== Negative-mode HILIC metabolite profile of fasting whole blood from older Japanese adults without femoral neck osteoporosis ==

Venous whole blood was taken after an overnight fast from elderly people whose femoral neck bone density did not meet the criteria for osteoporosis. They served as controls in a case-control study of osteoporosis. Samples were quenched quickly in cold methanol so that labile intracellular metabolites were preserved, and they were analysed by hydrophilic interaction chromatography with mass spectrometry in negative ion mode. Because the material is whole blood rather than plasma, the profile includes metabolites held inside red blood cells as well as those circulating in plasma.

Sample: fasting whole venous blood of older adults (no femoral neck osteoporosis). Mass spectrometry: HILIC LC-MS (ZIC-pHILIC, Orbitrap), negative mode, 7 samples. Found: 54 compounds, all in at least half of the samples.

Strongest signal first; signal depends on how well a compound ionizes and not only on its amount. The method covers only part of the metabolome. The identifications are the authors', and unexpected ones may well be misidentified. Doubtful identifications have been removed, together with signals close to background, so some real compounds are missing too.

1. Uric acid
2. Fructose 1,6-bisphosphate
3. Leucine
4. Gluconic acid
5. Glutamine
6. Glucose
7. GTP
8. Indoxyl sulfate
9. UMP
10. Lysine
11. 1,5-Anhydroglucitol
12. Isoleucine
13. UDP-glucose
14. Creatine
15. UDP-N-acetylglucosamine
16. myo-Inositol
17. Valine
18. Ketoleucine
19. Creatinine
20. Ornithine
21. GDP-glucose
22. Glucose 6-phosphate
23. Citric acid
24. Diphosphoglyceric acid
25. Fructose 6-phosphate
26. Glycerol 3-phosphate
27. 2-Phosphoglyceric acid
28. GDP
29. 2-Hydroxybutyric acid
30. Chenodeoxycholic acid
31. Malic acid
32. Uridine
33. Sedoheptulose 7-phosphate
34. UTP
35. 6-Phosphogluconic acid
36. IMP
37. 3-Hydroxybutyric acid
38. Glycochenodeoxycholic acid
39. 3-Methyl-2-oxobutanoic acid
40. Pentose phosphate
41. Phosphocreatine
42. Xanthine
43. CTP
44. 2-Aminobutyric acid
45. CDP-ethanolamine
46. 2-Oxoglutaric acid
47. Phosphoenolpyruvic acid
48. Succinic acid
49. N-Acetylaspartic acid
50. UDP
51. UDP-glucuronic acid
52. GMP
53. Quinolinic acid
54. 2-Oxobutanoic acid

Uric acid, branched-chain amino acids, glucose and 1,5-anhydroglucitol sit beside many phosphorylated intermediates of glycolysis and the pentose phosphate pathway, such as fructose 1,6-bisphosphate, glucose 6-phosphate and 6-phosphogluconic acid. Nucleotides and nucleotide sugars also feature, including GTP, UMP, UDP-glucose and UDP-N-acetylglucosamine. These reflect the red-cell content of whole blood.